Title: Protein abundance in cotyledons of 7-day-old Arabidopsis thaliana seedlings (rows 1–311 of 12160)

Cotyledons, the seed leaves, were cut from 7-day-old Arabidopsis thaliana Col-0 seedlings grown on half-strength MS plates under continuous light. At this age they are the main photosynthetic organs of the seedling. Proteins were measured by label-free mass spectrometry and ranked by estimated molar abundance.

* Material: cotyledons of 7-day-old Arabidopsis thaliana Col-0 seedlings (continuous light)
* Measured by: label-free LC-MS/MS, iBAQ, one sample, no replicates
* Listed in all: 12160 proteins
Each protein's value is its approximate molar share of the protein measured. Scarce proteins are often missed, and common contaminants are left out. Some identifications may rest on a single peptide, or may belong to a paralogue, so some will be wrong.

gene name	protein id	protein name	amount (%)
rbcL	O03042	Ribulose bisphosphate carboxylase large chain	3.4
RBCS-2B	P10797	Ribulose bisphosphate carboxylase small subunit 2B, chloroplastic	2.3
RCA	P10896	Ribulose bisphosphate carboxylase/oxygenase activase, chloroplastic	1.3
atpB	P19366	ATP synthase subunit beta, chloroplastic	1.1
psbB	P56777	Photosystem II CP47 reaction center protein	1.1
psbA	P83755	Photosystem II protein D1	0.91
psbD	P56761	Photosystem II D2 protein	0.84
LHCA3	Q9SY97	Photosystem I chlorophyll a/b-binding protein 3-1, chloroplastic	0.71
psaC	P62090	Photosystem I iron-sulfur center	0.7
LHCB5	Q9XF89	Chlorophyll a-b binding protein CP26, chloroplastic	0.68
psbC	P56778	Photosystem II CP43 reaction center protein	0.64
TIP1-2	Q41963	Aquaporin TIP1-2	0.6
At1g32060	P25697	Phosphoribulokinase, chloroplastic	0.58
PGK1	Q9LD57	Phosphoglycerate kinase 1, chloroplastic	0.56
TKL-1	Q8RWV0	Transketolase-1, chloroplastic	0.54
LHCB1.1	AT1G29920		0.53
PSBP1	Q42029	Oxygen-evolving enhancer protein 2-1, chloroplastic	0.51
atpA	P56757	ATP synthase subunit alpha, chloroplastic	0.51
PSBO1	P23321	Oxygen-evolving enhancer protein 1-1, chloroplastic	0.5
GAPB	P25857	Glyceraldehyde-3-phosphate dehydrogenase GAPB, chloroplastic	0.5
RBCS-1A	P10795	Ribulose bisphosphate carboxylase small subunit 1A, chloroplastic	0.47
SHM1	Q9SZJ5	Serine hydroxymethyltransferase 1, mitochondrial	0.46
PBP1	O04314	PYK10-binding protein 1	0.45
RBCS-1B	P10796	Ribulose bisphosphate carboxylase small subunit 1B, chloroplastic	0.44
GLO1	Q9LRR9	Glycolate oxidase 1	0.43
petA	P56771	Cytochrome f	0.42
GLN2	Q43127	Glutamine synthetase, chloroplastic/mitochondrial	0.41
FBA2	Q944G9	Fructose-bisphosphate aldolase 2, chloroplastic	0.41
CSP41B	Q9SA52	Chloroplast stem-loop binding protein of 41 kDa b, chloroplastic	0.4
GDCST	O65396	Aminomethyltransferase, mitochondrial	0.4
psaD1	Q9S7H1	Photosystem I reaction center subunit II-1, chloroplastic	0.4
psaB	P56767	Photosystem I P700 chlorophyll a apoprotein A2	0.39
psbE	P56779	Cytochrome b559 subunit alpha	0.38
BCA2	P42737	Beta carbonic anhydrase 2, chloroplastic	0.38
psaA	P56766	Photosystem I P700 chlorophyll a apoprotein A1	0.38
GAPA1	P25856	Glyceraldehyde-3-phosphate dehydrogenase GAPA1, chloroplastic	0.37
GGAT1	Q9LR30	Glutamate--glyoxylate aminotransferase 1	0.37
A1	AT5G60390		0.35
APX1	Q05431	L-ascorbate peroxidase 1, cytosolic	0.35
GLDP1	Q94B78	Glycine dehydrogenase (decarboxylating) 1, mitochondrial	0.34
PSAF	Q9SHE8	Photosystem I reaction center subunit III, chloroplastic	0.34
GAPC1	P25858	Glyceraldehyde-3-phosphate dehydrogenase GAPC1, cytosolic	0.33
At4g23670	AT4G23670	Bet v I/Major latex protein domain-containing protein	0.33
BGLU23	Q9SR37	Beta-glucosidase 23	0.33
TUFA	P17745	Elongation factor Tu, chloroplastic	0.33
LHCB4.2	Q9XF88	Chlorophyll a-b binding protein CP29.2, chloroplastic	0.32
MS1	O50008	5-methyltetrahydropteroyltriglutamate--homocysteine methyltransferase 1	0.32
DRT112	P42699	Plastocyanin major isoform, chloroplastic	0.31
PSBQ1	Q9XFT3	Oxygen-evolving enhancer protein 3-1, chloroplastic	0.3
LFNR1	Q9FKW6	Ferredoxin--NADP reductase, leaf isozyme 1, chloroplastic	0.3
TIP1-1	P25818	Aquaporin TIP1-1	0.3
At3g55800	P46283	Sedoheptulose-1,7-bisphosphatase, chloroplastic	0.29
LHCB3	Q9S7M0	Chlorophyll a-b binding protein 3, chloroplastic	0.29
CPN60A1	P21238	Chaperonin 60 subunit alpha 1, chloroplastic	0.28
GLP1	P94040	Germin-like protein subfamily 3 member 1	0.28
atpF	P56759	ATP synthase subunit b, chloroplastic	0.28
FSD1	P21276	Superoxide dismutase [Fe] 1, chloroplastic	0.28
PSAL	Q9SUI4	Photosystem I reaction center subunit XI, chloroplastic	0.28
CAT2	P25819	Catalase-2	0.27
PSBS	Q9XF91	Photosystem II 22 kDa protein, chloroplastic	0.27
CFBP1	P25851	Fructose-1,6-bisphosphatase 1, chloroplastic	0.26
BAS1	Q96291	2-Cys peroxiredoxin BAS1, chloroplastic	0.25
CYP20-3	P34791	Peptidyl-prolyl cis-trans isomerase CYP20-3, chloroplastic	0.25
petD	P56774	Cytochrome b6-f complex subunit 4	0.25
RPS8A	Q93VG5	Small ribosomal subunit protein eS8z	0.25
petC	Q9ZR03	Cytochrome b6-f complex iron-sulfur subunit, chloroplastic	0.24
TCTP1	P31265	Translationally-controlled tumor protein 1	0.24
THI1	Q38814	Thiamine thiazole synthase, chloroplastic	0.24
GDH3	Q9LQL0	Glycine cleavage system H protein 3, mitochondrial	0.23
LHCB6	AT1G15820		0.23
SAHH1	O23255	Adenosylhomocysteinase 1	0.23
ATPC1	Q01908	ATP synthase gamma chain 1, chloroplastic	0.23
CP31A	Q04836	31 kDa ribonucleoprotein, chloroplastic	0.23
psbF	P62095	Cytochrome b559 subunit beta	0.23
CAS	Q9FN48	Calcium sensing receptor, chloroplastic	0.23
ENO2	P25696	Bifunctional enolase 2/transcriptional activator	0.22
CPN60B1	P21240	Chaperonin 60 subunit beta 1, chloroplastic	0.22
AGT1	Q56YA5	Serine--glyoxylate aminotransferase	0.22
RPL9B	P49209	Large ribosomal subunit protein uL6z/uL6y	0.22
TUBA4	AT1G50010		0.22
PSAE1	Q9S831	Photosystem I reaction center subunit IV A, chloroplastic	0.22
METK3	Q9SJL8	S-adenosylmethionine synthase 3	0.22
RPL23AB	Q9M3C3	Large ribosomal subunit protein uL23y	0.21
TIM	Q9SKP6	Triosephosphate isomerase, chloroplastic	0.21
CICDH	Q9SRZ6	Cytosolic isocitrate dehydrogenase [NADP]	0.21
HPR	Q9C9W5	Glycerate dehydrogenase HPR, peroxisomal	0.21
At1g53240	Q9ZP06	Malate dehydrogenase 1, mitochondrial	0.21
RPS20A	P49200	Small ribosomal subunit protein uS10z/uS10x	0.2
CPN20	O65282	20 kDa chaperonin, chloroplastic	0.2
CLPC1	Q9FI56	Chaperone protein ClpC1, chloroplastic	0.2
PGLP1A	AT5G36790		0.2
TUBB3	AT5G62700		0.19
BCA1	P27140	Beta carbonic anhydrase 1, chloroplastic	0.19
RPL30C	Q9LSA3	Large ribosomal subunit protein eL30x	0.18
psbH	P56780	Photosystem II reaction center protein H	0.18
LHCA4	P27521	Chlorophyll a-b binding protein 4, chloroplastic	0.18
At3g15360	Q9SEU6	Thioredoxin M4, chloroplastic	0.18
HSP70-1	P22953	Heat shock 70 kDa protein 1	0.18
At3g62290	AT3G62290	AT3G62290 protein	0.17
LOS1	Q9ASR1	Elongation factor 2	0.17
RPL15A	O23515	Large ribosomal subunit protein eL15z	0.16
METK4	Q9LUT2	S-adenosylmethionine synthase 4	0.16
MDH1	P93819	Malate dehydrogenase 1, cytoplasmic	0.16
CTIMC	P48491	Triosephosphate isomerase, cytosolic	0.16
RPE	Q9SAU2	Ribulose-5-phosphate-3-epimerase, chloroplastic	0.16
RPL27AB	Q9LR33	Large ribosomal subunit protein uL15y	0.16
PSAH1	Q9SUI7	Photosystem I reaction center subunit VI-1, chloroplastic	0.16
AAC1	P31167	ADP,ATP carrier protein 1, mitochondrial	0.16
HSP70-6	Q9STW6	Heat shock 70 kDa protein 6, chloroplastic	0.16
RPL14B	Q9T043	Large ribosomal subunit protein eL14y	0.16
GER3	P94072	Germin-like protein subfamily 3 member 3	0.15
ML3	Q9FF98	MD-2-related lipid-recognition protein 3	0.15
RPI3	Q9S726	Probable ribose-5-phosphate isomerase 3, chloroplastic	0.15
CURT1A	O04616	Protein CURVATURE THYLAKOID 1A, chloroplastic	0.15
At5g02160	AT5G02160	(thale cress) hypothetical protein	0.15
CPEFG	Q9SI75	Elongation factor G, chloroplastic	0.15
PSAK	Q9SUI5	Photosystem I reaction center subunit psaK, chloroplastic	0.15
LHCB2.2	Q9S7J7	Chlorophyll a-b binding protein 2.2, chloroplastic	0.15
At5g08690	P83484	ATP synthase subunit beta-2, mitochondrial	0.15
At2g07698	AT2G07698	ATP synthase subunit alpha, mitochondrial	0.15
petB	P56773	Cytochrome b6	0.14
CSP41A	Q9LYA9	Chloroplast stem-loop binding protein of 41 kDa a, chloroplastic	0.14
GLU1	Q9ZNZ7	Ferredoxin-dependent glutamate synthase 1, chloroplastic/mitochondrial	0.14
ACT2	Q96292	Actin-2	0.14
ADK1	Q9SF85	Adenosine kinase 1	0.14
GSTF9	O80852	Glutathione S-transferase F9	0.14
RPL8C	Q42064	Large ribosomal subunit protein uL2x	0.14
LPD1	Q9M5K3	Dihydrolipoyl dehydrogenase 1, mitochondrial	0.14
At5g19510	Q9SCX3	Elongation factor 1-beta 2	0.14
PTAC16	Q9STF2	Protein PLASTID TRANSCRIPTIONALLY ACTIVE 16, chloroplastic	0.14
CYFBP	Q9MA79	Fructose-1,6-bisphosphatase, cytosolic	0.14
RPS4B	P49204	Small ribosomal subunit protein eS4y	0.14
FTSH2	O80860	ATP-dependent zinc metalloprotease FTSH 2, chloroplastic	0.14
rpl2-A	P56791	Large ribosomal subunit protein uL2cz/uL2cy	0.14
rpl14	P56792	Large ribosomal subunit protein uL14c	0.14
GSA2	Q42522	Glutamate-1-semialdehyde 2,1-aminomutase 2, chloroplastic	0.13
ACT7	P53492	Actin-7	0.13
ATPD	Q9SSS9	ATP synthase subunit delta, chloroplastic	0.13
PMDH2	Q9ZP05	Malate dehydrogenase 2, peroxisomal	0.13
LHCA1	Q01667	Chlorophyll a-b binding protein 6, chloroplastic	0.13
OMT1	Q9FK25	Flavone 3'-O-methyltransferase 1	0.13
At1g03680	O48737	Thioredoxin M1, chloroplastic	0.13
GLL23	Q8W4H8	Inactive GDSL esterase/lipase-like protein 23	0.13
atpE	P09468	ATP synthase epsilon chain, chloroplastic	0.13
At3g05730	Q9M9M3	Defensin-like protein 205	0.13
FBA1	Q9SJU4	Fructose-bisphosphate aldolase 1, chloroplastic	0.13
RPL6B	Q9C9C6	Large ribosomal subunit protein eL6y	0.13
TGG1	P37702	Myrosinase 1	0.13
CHLP	Q9CA67	Geranylgeranyl diphosphate reductase, chloroplastic	0.13
RPS1	Q93VC7	Small ribosomal subunit protein bS1c	0.12
ACR11	Q9FZ47	ACT domain-containing protein ACR11	0.12
NIT1	P32961	Nitrilase 1	0.12
PSAN	P49107	Photosystem I reaction center subunit N, chloroplastic	0.12
PRXIIE	Q949U7	Peroxiredoxin-2E, chloroplastic	0.12
TRXM2	Q9SEU8	Thioredoxin M2, chloroplastic	0.12
LHB1B2	AT2G34420		0.12
ARP1	P17094	Large ribosomal subunit protein uL3z	0.12
RPL18C	Q940B0	Large ribosomal subunit protein eL18x	0.12
At2g45180	AT2G45180	At2g45180	0.12
RPL1	Q9LY66	Large ribosomal subunit protein uL1c	0.12
VHA-B1	P11574	V-type proton ATPase subunit B1	0.12
At4g32260	AT4G32260	ATPase b'-subunit	0.12
RPL23A	P49690	Large ribosomal subunit protein uL14x/uL14z/uL14y	0.12
LFNR2	Q8W493	Ferredoxin--NADP reductase, leaf isozyme 2, chloroplastic	0.12
HSP90-2	P55737	Heat shock protein 90-2	0.12
RPS11A	P16181	Small ribosomal subunit protein uS17z	0.12
NDK1	P39207	Nucleoside diphosphate kinase 1	0.11
FLA8	O22126	Fasciclin-like arabinogalactan protein 8	0.11
TPT	Q9ZSR7	Triose phosphate/phosphate translocator TPT, chloroplastic	0.11
CYP18-4	Q42406	Peptidyl-prolyl cis-trans isomerase CYP18-4	0.11
RPS6B	P51430	Small ribosomal subunit protein eS6y	0.11
At3g63540	P82658	Thylakoid lumenal 19 kDa protein, chloroplastic	0.11
RPS14C	P42036	Small ribosomal subunit protein uS11x	0.11
RPSaA	Q08682	Small ribosomal subunit protein uS2z	0.11
At1g30230	P48006	Elongation factor 1-delta 1	0.11
RPS17B	Q9SJ36	Small ribosomal subunit protein eS17y	0.11
FTSH1	Q39102	ATP-dependent zinc metalloprotease FTSH 1, chloroplastic	0.11
At3g58610	Q05758	Ketol-acid reductoisomerase, chloroplastic	0.11
RPL5A	Q8LBI1	Large ribosomal subunit protein uL18z	0.11
PSBO2	Q9S841	Oxygen-evolving enhancer protein 1-2, chloroplastic	0.11
CP29B	Q9ZUU4	RNA-binding protein CP29B, chloroplastic	0.11
GLO2	Q9LRS0	Glycolate oxidase 2	0.11
RUB1	Q9SHE7	Ubiquitin-NEDD8-like protein RUB1	0.11
At5g14910	AT5G14910	AT5g14910/F2G14_30	0.11
rps3	P56798	Small ribosomal subunit protein uS3c	0.1
At5g06290	Q9C5R8	2-Cys peroxiredoxin BAS1-like, chloroplastic	0.1
FBA8	Q9LF98	Fructose-bisphosphate aldolase 8, cytosolic	0.1
FBA5	O65581	Fructose-bisphosphate aldolase 5, cytosolic	0.1
RPL11B	P42794	Large ribosomal subunit protein uL5y/uL5x/uL5w	0.1
rps11	P56802	Small ribosomal subunit protein uS11c	0.1
ELF5A-2	Q93VP3	Eukaryotic translation initiation factor 5A-2	0.1
PSRP2	Q8VYM4	Small ribosomal subunit protein cS22	0.1
GAPA2	Q9LPW0	Glyceraldehyde-3-phosphate dehydrogenase GAPA2, chloroplastic	0.1
PORB	P21218	Protochlorophyllide reductase B, chloroplastic	0.1
CHLI2	Q5XF33	Magnesium-chelatase subunit ChlI-2, chloroplastic	0.1
RPL28A	O82204	Large ribosomal subunit protein eL28z	0.1
PDX13	Q8L940	Pyridoxal 5'-phosphate synthase subunit PDX1.3	0.1
RPL11	Q9MAP3	Large ribosomal subunit protein uL11c	0.099
RPS2C	P49688	Small ribosomal subunit protein uS5x	0.099
CYP19-1	Q38900	Peptidyl-prolyl cis-trans isomerase CYP19-1	0.098
CBBY	Q94K71	CBBY-like protein	0.098
XTH7	Q8LER3	Probable xyloglucan endotransglucosylase/hydrolase protein 7	0.097
PETs	Q9SZD6	Polyprotein of EF-Ts, chloroplastic	0.096
RPL6	O23049	Large ribosomal subunit protein uL6c	0.096
At3g47070	AT3G47070	Uncharacterized protein At3g47070	0.096
NIR1	Q39161	Ferredoxin--nitrite reductase, chloroplastic	0.095
At3g02730	Q9XFH8	Thioredoxin F1, chloroplastic	0.095
RPP2A	P51407	Large ribosomal subunit protein P2z	0.095
RPL4D	P49691	Large ribosomal subunit protein uL4y	0.094
RPL31	Q9FWS4	Large ribosomal subunit protein bL31c	0.094
SHM4	O23254	Serine hydroxymethyltransferase 4	0.094
VHA-A	O23654	V-type proton ATPase catalytic subunit A	0.094
PGK3	Q9SAJ4	Phosphoglycerate kinase 3, cytosolic	0.094
RPS15AA	P42798	Small ribosomal subunit protein uS8z/uS8w	0.093
RPS30A	P49689	Small ribosomal subunit protein eS30z/eS30y/eS30x	0.093
PSBQ2	Q41932	Oxygen-evolving enhancer protein 3-2, chloroplastic	0.092
CHLM	Q9SW18	Magnesium protoporphyrin IX methyltransferase, chloroplastic	0.092
CYSC1	Q9S757	Bifunctional L-3-cyanoalanine synthase/cysteine synthase C1, mitochondrial	0.092
HEMC	Q43316	Porphobilinogen deaminase, chloroplastic	0.092
RPL5	O04603	Large ribosomal subunit protein uL5c	0.091
At1g71500	AT1G71500	Uncharacterized protein At1g71500	0.091
At1g54780	Q9ZVL6	UPF0603 protein At1g54780, chloroplastic	0.091
NAI2	Q9LSB4	TSA1-like protein	0.091
RPP0B	Q42112	Large ribosomal subunit protein uL10y	0.091
PIP1-2	Q06611	Aquaporin PIP1-2	0.091
RPS13B	P59224	Small ribosomal subunit protein uS15y	0.091
rpl16	P56793	Large ribosomal subunit protein uL16c	0.09
GSTU20	Q8L7C9	Glutathione S-transferase U20	0.09
RPL3A	Q9SKX4	Large ribosomal subunit protein uL3c	0.089
RPS3B	Q9M339	Small ribosomal subunit protein uS3y	0.088
RPL9	P25864	Large ribosomal subunit protein bL9c	0.088
RPL15	P25873	Large ribosomal subunit protein uL15c	0.087
VDAC1	Q9SRH5	Mitochondrial outer membrane protein porin 1	0.087
At1g57720	Q9FVT2	Probable elongation factor 1-gamma 2	0.085
RPL4	O50061	Large ribosomal subunit protein uL4c	0.085
RPL12C	P36212	Large ribosomal subunit protein bL12cx	0.084
At3g26450	AT3G26450	Major latex protein, putative	0.084
HCF136	O82660	Photosystem II stability/assembly factor HCF136, chloroplastic	0.084
PRXQ	Q9LU86	Peroxiredoxin Q, chloroplastic	0.084
TIG	Q8S9L5	Trigger factor-like protein TIG, Chloroplastic	0.083
PRF2	Q42418	Profilin-2	0.082
STR4	Q9M158	Rhodanese-like domain-containing protein 4, chloroplastic	0.082
VDAC3	Q9SMX3	Mitochondrial outer membrane protein porin 3	0.081
RPL37AC	Q8RXU5	Large ribosomal subunit protein eL43y	0.081
RPS27AB	P59232	Ubiquitin-ribosomal protein eS31y fusion protein	0.08
RPL32A	P49211	Large ribosomal subunit protein eL32z	0.079
VHA-c3	AT4G34720		0.079
RPS9B	Q9LXG1	Small ribosomal subunit protein uS4z	0.078
RPS28A	Q9SR73	Small ribosomal subunit protein eS28z/eS28y	0.077
CURT1B	Q8LCA1	Protein CURVATURE THYLAKOID 1B, chloroplastic	0.077
ADG2	P55229	Glucose-1-phosphate adenylyltransferase large subunit 1, chloroplastic	0.077
AOR	Q9ZUC1	NADPH-dependent alkenal/one oxidoreductase, chloroplastic	0.077
RACK1A	O24456	Small ribosomal subunit protein RACK1z	0.076
OASB	P47999	Cysteine synthase, chloroplastic/chromoplastic	0.076
ENODL2	Q9T076	Early nodulin-like protein 2	0.076
RBG7	Q03250	Glycine-rich RNA-binding protein 7	0.075
STR16	Q39129	Thiosulfate sulfurtransferase 16, chloroplastic	0.075
OASA1	P47998	Cysteine synthase 1	0.075
rps4	P56799	Small ribosomal subunit protein uS4c	0.075
RPL18AB	P51418	Large ribosomal subunit protein eL20y	0.075
EIF4A1	P41376	Eukaryotic initiation factor 4A-1	0.075
PRXIIB	Q9XEX2	Peroxiredoxin-2B	0.075
ADH2	Q96533	Alcohol dehydrogenase class-3	0.073
DTC	Q9C5M0	Mitochondrial dicarboxylate/tricarboxylate transporter DTC	0.073
PORC	O48741	Protochlorophyllide reductase C, chloroplastic	0.073
UGP1	P57751	UTP--glucose-1-phosphate uridylyltransferase 1	0.072
RPS16A	Q9SK22	Small ribosomal subunit protein uS9z	0.072
At2g21530	AT2G21530	At2g21530	0.071
CYP38	Q9SSA5	Peptidyl-prolyl cis-trans isomerase CYP38, chloroplastic	0.071
RPL26A	P51414	Large ribosomal subunit protein uL24z	0.071
At1g09310	AT1G09310	T31J12.3 protein	0.071
HSP90-5	Q9SIF2	Heat shock protein 90-5, chloroplastic	0.071
RPL21	P51412	Large ribosomal subunit protein bL21c	0.07
RPL7AB	Q9LZH9	Large ribosomal subunit protein eL8y	0.07
LHCB4.1	Q07473	Chlorophyll a-b binding protein CP29.1, chloroplastic	0.07
rps8	P56801	Small ribosomal subunit protein uS8c	0.07
CDSP32	Q9SGS4	Thioredoxin-like protein CDSP32, chloroplastic	0.069
CYP74A	Q96242	Allene oxide synthase, chloroplastic	0.069
LOX2	P38418	Lipoxygenase 2, chloroplastic	0.069
PLAT1	O65660	PLAT domain-containing protein 1	0.069
PPA6	Q9LXC9	Soluble inorganic pyrophosphatase 6, chloroplastic	0.069
MTHFR1	Q9SE60	Methylenetetrahydrofolate reductase (NADH) 1	0.068
DGR2	Q94F20	Protein DUF642 L-GALACTONO-1,4-LACTONE-RESPONSIVE GENE 2	0.068
JAL11	Q5XF82	Jacalin-related lectin 11	0.068
RPS27D	Q8L953	Small ribosomal subunit protein eS27w	0.067
CAT3	Q42547	Catalase-3	0.067
At2g37660	O80934	Uncharacterized protein At2g37660, chloroplastic	0.067
ASP5	P46248	Aspartate aminotransferase, chloroplastic	0.067
CPX1	Q9LR75	Coproporphyrinogen-III oxidase 1, chloroplastic	0.066
rps5	P93014	Small ribosomal subunit protein uS5c	0.066
VTE3	Q9LY74	2-methyl-6-phytyl-1,4-hydroquinone methyltransferase, chloroplastic	0.066
RPP3B	Q9LVC9	Large ribosomal subunit protein P3y	0.065
At3g08740	AT3G08740	Elongation factor P (EF-P) family protein	0.065
JAL34	O04310	Jacalin-related lectin 34	0.065
At1g78850	Q9ZVA4	EP1-like glycoprotein 3	0.065
VDAC2	Q9FJX3	Mitochondrial outer membrane protein porin 2	0.065
At1g68590	Q9SX22	Small ribosomal subunit protein cS23z	0.065
KAS1	P52410	3-oxoacyl-[acyl-carrier-protein] synthase I, chloroplastic	0.065
AVP1	P31414	Pyrophosphate-energized vacuolar membrane proton pump 1	0.064
LTP1	Q42589	Non-specific lipid-transfer protein 1	0.064
At5g26280	AT5G26280	AT5g26280/T19G15_130	0.064
At5g58330	Q8H1E2	Malate dehydrogenase [NADP], chloroplastic	0.064
RPS17	P16180	Small ribosomal subunit protein uS17c	0.063
GLYK	Q944I4	D-glycerate 3-kinase, chloroplastic	0.063
OEP161	Q9ZV24	Outer envelope pore protein 16-1, chloroplastic	0.063
AT1G17100	AT1G17100		0.063
FTRC	Q9SJ89	Ferredoxin-thioredoxin reductase catalytic chain, chloroplastic	0.063
RPS24B	Q8LC83	Small ribosomal subunit protein eS24y	0.062
AT5G44020	AT5G44020		0.062
BIP2	Q39043	Heat shock 70 kDa protein BIP2	0.062
BIP3	Q8H1B3	Heat shock 70 kDa protein BIP3	0.062

Rubisco, its activase and photosystem I and II proteins lead the list, along with Calvin cycle enzymes. Photorespiratory enzymes such as glycolate oxidase GLO1, serine hydroxymethyltransferase SHM1 and glycine decarboxylase subunits are also abundant. The ER-body beta-glucosidase BGLU23 (PYK10) and its cytosolic binding partner PBP1 are prominent too.